## 4-Methylcatechol

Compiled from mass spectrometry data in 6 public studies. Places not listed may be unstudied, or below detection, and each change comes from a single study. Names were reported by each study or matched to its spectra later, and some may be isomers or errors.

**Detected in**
feces (Homo sapiens) | 2 studies
blood serum (Bos taurus) | 1 study
feces (Gallus gallus) | 1 study
urine (Homo sapiens) | 1 study
feces (Taeniopygia guttata) | 1 study